== Lipids of whole Thitarodes xiaojinensis larvae infected with Ophiocordyceps sinensis before mummification ==

Fifth-instar ghost moth larvae (Thitarodes xiaojinensis) were inoculated with blastospores of the entomopathogenic fungus Ophiocordyceps sinensis and collected while still alive, before the infection turned them into mummified cadavers. Whole larvae were ground and their lipids measured by reverse-phase LC-MS in positive mode. The material contains both host tissue and growing fungal cells.

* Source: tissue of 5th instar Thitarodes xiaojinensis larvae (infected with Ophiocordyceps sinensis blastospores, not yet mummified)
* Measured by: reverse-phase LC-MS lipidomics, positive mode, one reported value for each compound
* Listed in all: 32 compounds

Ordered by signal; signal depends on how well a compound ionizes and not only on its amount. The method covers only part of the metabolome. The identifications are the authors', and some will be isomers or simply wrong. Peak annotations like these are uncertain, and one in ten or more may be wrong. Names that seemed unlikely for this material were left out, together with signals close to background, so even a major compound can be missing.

TG 16:0_18:1_18:2; TG 18:1_18:2_18:3; PC 18:2_18:2; TG 18:1_18:1_18:2; TG 16:0_18:2_18:3; TG 18:0_18:1_18:1; TG 16:0_18:0_18:1; TG 16:1_16:1_18:1; PE 18:2_18:2; TG 18:2_18:3_18:3; PE 16:0_18:3; DG 18:2_18:3; PE 18:2_18:3; PC 18:3_18:3; TG 16:1_16:1_18:2; LPE 18:3; DG 16:1_18:3; DG 18:3_18:3; LPC 18:3; CAR 18:1; CAR 18:2; TG 16:1_18:2_18:3; PE 18:3_18:3; LPE 16:1.
LPE 18:0; CAR 16:1; CAR 18:0; CAR 14:0; MG 18:2; LPC 18:0; DG 16:0_18:1; CAR 16:0.

Triacylglycerols built from 16:0, 18:1, 18:2 and 18:3 chains still dominate, reflecting the caterpillar's fat body stores. Phosphatidylcholine PC 18:2_18:2 ranks third, ahead of most triacylglycerols. Because fungus and host are extracted together, the signal cannot be assigned to either organism alone.